## 1-Methyladenosine

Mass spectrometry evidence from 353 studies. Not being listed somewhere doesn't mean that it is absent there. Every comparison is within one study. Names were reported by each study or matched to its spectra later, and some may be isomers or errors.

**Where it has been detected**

- blood plasma (Homo sapiens)  33 studies
- blood serum (Homo sapiens)  24 studies
- blood serum (Mus musculus)  24 studies
- liver (Mus musculus)  16 studies
- feces (Mus musculus)  15 studies
- feces (Homo sapiens)  14 studies
- urine (Homo sapiens)  10 studies
- blood plasma (Mus musculus)  9 studies
- blood serum (Rattus norvegicus)  7 studies
- blood (Homo sapiens)  6 studies
- brain (Mus musculus)  5 studies
- hippocampus (Mus musculus)  4 studies
- heart (Mus musculus)  4 studies
- blood serum (Sus scrofa)  4 studies
- milk (Bos taurus)  3 studies
- cecal contents (Gallus gallus)  3 studies
- breast milk (Homo sapiens)  3 studies
- red blood cells (Homo sapiens)  3 studies
- cerebral cortex (Mus musculus)  3 studies
- cecal contents (Mus musculus)  3 studies
- blood plasma (Rattus norvegicus)  3 studies
- cultured cells (Schizosaccharomyces pombe)  3 studies
- blood plasma (Bos taurus)  2 studies
- rumen fluid (Bos taurus)  2 studies
- HEK293 cells (Homo sapiens)  2 studies
- AGS cells (Homo sapiens)  2 studies
- cerebrospinal fluid (Homo sapiens)  2 studies
- lung (Mus musculus)  2 studies
- colon contents (Mus musculus)  2 studies
- colon (Mus musculus)  2 studies
- testis (Mus musculus)  2 studies
- skeletal muscle (Mus musculus)  2 studies
- gastrocnemius muscle (Mus musculus)  2 studies
- intestinal contents (Mus musculus)  2 studies
- quadriceps muscle (Mus musculus)  2 studies
- bone marrow-derived macrophages (Mus musculus)  2 studies
- blood serum (Ovis aries)  2 studies
- cultured cells (Saccharomyces cerevisiae)  2 studies
- blood plasma (Sus scrofa)  2 studies
- milk (Sus scrofa)  2 studies
- cultured cells (Alexandrium pacificum)  1 study
- seed (Amaranthus caudatus)  1 study
- seed (Amaranthus cruentus)  1 study
- seed (Amaranthus hypochondriacus)  1 study
- jejunal contents (Anas platyrhynchos)  1 study
- hindgut (Apis mellifera)  1 study
- abdomen (Apis mellifera)  1 study
- leaf (Arabidopsis thaliana)  1 study
- leaf (Arabidopsis thaliana with Pseudomonas syringae)  1 study
- mycelium (Aspergillus fumigatus)  1 study
- coelomic fluid (Azumapecten farreri)  1 study
- taproot (Beta vulgaris)  1 study
- brain (Bombus terrestris)  1 study
- hemolymph (Bombus terrestris)  1 study
- whole larva (Bombyx mori)  1 study
- rumen fluid (Bos grunniens)  1 study
- milk (Bos grunniens)  1 study
- rumen epithelium (Bos taurus)  1 study
- blood serum (Bos taurus)  1 study
- feces (Bos taurus)  1 study
- rectal contents (Bos taurus)  1 study
- colostrum (Bos taurus)  1 study
- root (Brassica rapa)  1 study
- milk (Bubalus bubalis)  1 study
- milk (Camelus bactrianus)  1 study
- cultured cells (Candida albicans)  1 study
- ovary (Canis lupus familiaris)  1 study
- blood serum (Canis lupus familiaris)  1 study
- rectal contents (Capra hircus)  1 study
- rumen fluid (Capra hircus)  1 study
- milk (Capra hircus)  1 study
- blood serum (Capra hircus)  1 study
- ovary (Capra hircus)  1 study
- uterus (Capra hircus)  1 study
- antler tip mesenchyme (Cervus nippon)  1 study
- leaf (Chimonobambusa quadrangularis)  1 study
- visceral mass (Corbicula fluminea)  1 study
- intestinal contents (Cyprinus carpio)  1 study
- carcass (Drosophila melanogaster)  1 study
- whole body (Drosophila melanogaster)  1 study
- blood plasma (Equus caballus)  1 study
- blood serum (Felis catus)  1 study
- cecum (Gallus gallus)  1 study
- jejunal contents (Gallus gallus)  1 study
- liver (Gallus gallus)  1 study
- leaf (Glycine max)  1 study
- root (Glycine max)  1 study
- seed (Glycine max)  1 study
- stem (Glycine max)  1 study
- saliva (Homo sapiens)  1 study
- HONE-1 cells (Homo sapiens)  1 study
- HAP1 cells (Homo sapiens)  1 study
- colorectal tumor (Homo sapiens)  1 study
- carotid atherosclerotic plaque (Homo sapiens)  1 study
- HepG2 cells (Homo sapiens)  1 study
- vaginal secretion (Homo sapiens)  1 study
- Huh7 cells (Homo sapiens)  1 study
- colostrum (Homo sapiens)  1 study
- HK-2 cells (Homo sapiens)  1 study
- A549 cells (Homo sapiens)  1 study
- dried blood spot (Homo sapiens)  1 study
- stomach (Homo sapiens)  1 study
- colon (Homo sapiens)  1 study
- kidney (Homo sapiens)  1 study
- biliary organoids (Homo sapiens)  1 study
- AGS cells (Homo sapiens with Helicobacter pylori)  1 study
- AGS cells (Homo sapiens with Helicobacter pylori with Latilactobacillus sakei)  1 study
- corneal epithelial cells (Homo sapiens)  1 study
- corneal epithelial cells (Homo sapiens with Panax notoginseng)  1 study
- bronchial epithelial lining fluid (Homo sapiens)  1 study
- nasal lavage fluid (Homo sapiens)  1 study
- sputum (Homo sapiens)  1 study
- colorectal cancer organoids (Homo sapiens)  1 study
- PC-3M cells (Homo sapiens)  1 study
- skin (Homo sapiens)  1 study
- patient-derived xenograft tumor (Homo sapiens with Mus musculus)  1 study
- breast tumor (Homo sapiens)  1 study
- meconium (Homo sapiens)  1 study
- cerebrospinal fluid (Homo sapiens with Trypanosoma brucei)  1 study
- blood plasma (Homo sapiens with Trypanosoma brucei)  1 study
- oropharynx (Homo sapiens)  1 study
- SCC13 cells (Homo sapiens)  1 study
- MCF-7 cells (Homo sapiens)  1 study
- MDA-MB-231 cells (Homo sapiens)  1 study
- activated T cells (Homo sapiens)  1 study
- milk (Homo sapiens)  1 study
- glioblastoma xenograft (Homo sapiens with Mus musculus)  1 study
- H9 embryonic stem cells (Homo sapiens)  1 study
- regulatory T cells (Homo sapiens)  1 study
- THP-1 cells (Homo sapiens)  1 study
- pancreas (Homo sapiens)  1 study
- Panc 10.05 cells (Homo sapiens)  1 study
- synovial fluid (Homo sapiens)  1 study
- ISE6 cells (Ixodes scapularis)  1 study
- ISE6 cells (Ixodes scapularis with Anaplasma phagocytophilum)  1 study
- ISE6 cells (Ixodes scapularis with Borrelia burgdorferi)  1 study
- ISE6 cells (Ixodes scapularis with Rickettsia buchneri)  1 study
- anterior insular cortex (Macaca fascicularis)  1 study
- parietal cortex (Macaca fascicularis)  1 study
- primary visual cortex (Macaca fascicularis)  1 study
- colon (Macaca fascicularis)  1 study
- seed (Medicago truncatula)  1 study
- intestinal contents (Micropterus salmoides)  1 study
- glioblastoma (Mus musculus)  1 study
- chondrocytes (Mus musculus)  1 study
- duodenal contents (Mus musculus)  1 study
- jejunal contents (Mus musculus)  1 study
- ileal contents (Mus musculus)  1 study
- lung (Mus musculus with Aspergillus fumigatus)  1 study
- skin (Mus musculus)  1 study
- blood (Mus musculus)  1 study
- dorsal skin (Mus musculus)  1 study
- tumor-associated macrophages (Mus musculus)  1 study
- oral squamous cell carcinoma (Mus musculus)  1 study
- femur (Mus musculus)  1 study
- MPC-5 cells (Mus musculus)  1 study
- heart left ventricle (Mus musculus)  1 study
- medial prefrontal cortex (Mus musculus)  1 study
- feces (Mus musculus with Limosilactobacillus fermentum)  1 study
- 4T1 tumor (Mus musculus)  1 study
- MSIE cells (Mus musculus)  1 study
- feces (Mus musculus with Saccharomyces boulardii)  1 study
- MC3T3-E1 cells (Mus musculus)  1 study
- intestine (Mus musculus)  1 study
- left ventricle (Mus musculus)  1 study
- liver tumor (Mus musculus)  1 study
- colonic contents (Mus musculus)  1 study
- intestinal contents (Mus musculus with Escherichia coli)  1 study
- kidney (Mus musculus)  1 study
- NIH-3T3 cells (Mus musculus)  1 study
- lens fiber cells (Mus musculus)  1 study
- epididymal white adipose tissue (Mus musculus)  1 study
- visceral white adipose tissue (Mus musculus)  1 study
- embryonic stem cells (Mus musculus)  1 study
- prostate (Mus musculus)  1 study
- placenta (Mus musculus)  1 study
- fetal serum (Mus musculus)  1 study
- embryonic fibroblasts (Mus musculus)  1 study
- striatum (Mus musculus)  1 study
- bone marrow stromal cells (Mus musculus)  1 study
- bone marrow monocytes (Mus musculus)  1 study
- liver (Oncorhynchus mykiss)  1 study
- blood plasma (Oryctolagus cuniculus)  1 study
- abdominal aorta (Oryctolagus cuniculus)  1 study
- grain (Oryza sativa)  1 study
- longissimus dorsi muscle (Ovis aries)  1 study
- colonic contents (Ovis aries)  1 study
- feces (Ovis aries)  1 study
- milk (Ovis aries)  1 study
- feces (Panthera tigris altaica)  1 study
- pod (Phaseolus vulgaris)  1 study
- brain (Rattus norvegicus)  1 study
- cecal content (Rattus norvegicus)  1 study
- kidney (Rattus norvegicus)  1 study
- trigeminal nucleus caudalis (Rattus norvegicus)  1 study
- urine (Rattus norvegicus)  1 study
- INS-1 cells (Rattus norvegicus)  1 study
- liver (Rattus norvegicus)  1 study
- hippocampus (Rattus norvegicus)  1 study
- midgut (Sesamia inferens)  1 study
- seed (Sorghum bicolor)  1 study
- cultured cells (Streptomyces ambofaciens)  1 study
- cultured cells (Streptomyces virginiae)  1 study
- feces (Sus scrofa)  1 study
- Sertoli cells (Sus scrofa)  1 study
- cecal content (Sus scrofa)  1 study
- cervix (Sus scrofa)  1 study
- placenta (Sus scrofa)  1 study
- heart (Sus scrofa)  1 study
- immature Sertoli cells (Sus scrofa)  1 study
- pupa (Telenomus remus)  1 study
- larva (Thitarodes xiaojinensis with Ophiocordyceps sinensis)  1 study
- anther (Triticum aestivum with Fusarium graminearum)  1 study
- leaf (Triticum aestivum)  1 study
- leaf (Vitis vinifera)  1 study
- forest soil (microbial community)  1 study
- supragingival dental plaque (microbial community with Homo sapiens)  1 study
- hindgut (microbial community with Bombus terrestris)  1 study

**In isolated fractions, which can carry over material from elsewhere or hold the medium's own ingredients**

- flower, culture medium (Dendrobium officinale)  1 study
- fibroblasts, culture medium (Homo sapiens)  1 study
- urine, extracellular vesicles (Homo sapiens)  1 study
- glioblastoma stem cells, culture medium (Homo sapiens)  1 study
- glioblastoma stem cells, culture medium (Homo sapiens with Rattus norvegicus)  1 study
- gastric cancer organoids, culture medium (Homo sapiens)  1 study
- Caco-2 cells, culture medium (Homo sapiens)  1 study
- HepG2 cells, culture medium (Homo sapiens)  1 study
- HCE-T cells, culture medium (Homo sapiens)  1 study
- red blood cells, erythrocytes (Homo sapiens)  1 study
- MSIE cells, culture medium (Mus musculus)  1 study
- brain organoids, culture medium (Rattus norvegicus)  1 study
- cultured cells, culture medium (Saccharomyces cerevisiae)  1 study
- cultured cells, culture medium (Saccharomyces cerevisiae with Weissella confusa)  1 study
- cultured cells, culture medium (Streptomyces sp. HU2014)  1 study
- cultured cells, culture medium (Weissella confusa)  1 study

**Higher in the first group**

- diabetic kidney disease vs controls — fasting blood serum from adults — 4.4x (n=8)
- critical vs asymptomatic COVID-19 — serum of adult COVID-19 patients without major comorbidities — 2.7x (n=5)
- middle cerebral artery occlusion stroke vs sham surgery — brain of rats — 2.9x (n=6)
- 30 min nitrogen starvation vs before starvation — wild-type Schizosaccharomyces pombe 972 h- cells grown in EMM2 medium — 1.6x (n=3)
- after weaning vs before weaning — rectal feces of Hu sheep lambs — 8.7x (n=13)
- antibiotic treatment vs untreated — feces of female C57BL/6J mice — 83x (n=8)
- phenanthrene-9,10-dione (2 h) vs DMSO vehicle — human Hep-G2 hepatoblastoma cells — 4x (n=4)
- antimycin A (2 h) vs DMSO vehicle — human Hep-G2 hepatoblastoma cells — 1.9x (n=4)
- 24 h vs 0 h of medium conditioning by cells — culture medium of human HepG2 cells — 2.3x (n=3, technical repeats)
- 72 h vs 0 h of medium conditioning by cells — culture medium of human HepG2 cells — 14x (n=3, technical repeats)
- podophyllotoxin (20 mg/kg/day) vs control — kidney of Sprague-Dawley rats — 4.8x (n=7)
- postnatal day 3 vs embryonic day 18 — lenses of wild-type C57BL/6J mice — 2.1x (n=4)
- 30% inulin fiber diet vs regular diet — liver of young male C57BL/6J mice — 1.5x (n=5)
- cigarette smoke vs filtered air, 3 months — lung of female ApoE-/- mice — 1.8x (n=9)
- cigarette smoke vs filtered air, 6 months — lung of female ApoE-/- mice — 1.5x (n=9)
- clenbuterol (5 days) vs regular water, both overnight fasted — quadriceps muscle of adult male C57BL/6NTac mice — 1.6x (n=7)
- glutinous cultivar GJH1 vs non-glutinous cultivar BTx623 — developing grains of Sorghum bicolor 32 days after flowering — 5.8x (n=3)
- 40 d storage at 12 °C vs at harvest — taproots of greenhouse-grown sugarbeet (Beta vulgaris) plants — 4.4x (n=6)
- 120 d storage at 12 °C vs at harvest — taproots of greenhouse-grown sugarbeet (Beta vulgaris) plants — 2.1x (n=6)
- storage at 12 °C vs 5 °C, both for 40 d — taproots of greenhouse-grown sugarbeet (Beta vulgaris) plants — 2.2x (n=6)
- 2 months old vs newborn — uterus of female Jining Gray goats — 3.4x (n=5)

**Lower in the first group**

- treatment-non-responsive rheumatoid arthritis vs healthy — blood plasma of adults — 2.1x (n=10)
- ccRCC tumour vs adjacent normal kidney — surgically resected human kidney tissue from clear cell renal cell carcinoma patients — 4.4x (n=11)
- esca scorched vs chlorotic leaves — leaves of field-grown Vitis vinifera 'Malvasia Fina' vines — 1.9x (n=6)
- postnatal day 56 vs postnatal day 21, vehicle-treated — liver of C57BL/6 mice — 1.5x (n=6)
- 58 h vs 10 h fasting — red blood cells separated from blood of healthy young human volunteers — 1.7x (n=4)
- cultivar Hopi Red Dye vs Golden Giant — mature grains of Amaranthus cruentus — 2.5x (n=3)
- acute wound edge day 1 vs unwounded skin — skin biopsies from the lower leg of older human adults — 1.8x (n=13)
- chronic kidney disease vs healthy — human urine — 1.9x (n=9)

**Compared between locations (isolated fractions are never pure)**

- tumour core vs adjacent non-tumour mucosa — Homo sapiens — 2.2x higher (n=20)
- tumour edge vs adjacent non-tumour mucosa — Homo sapiens — 2x higher (n=20)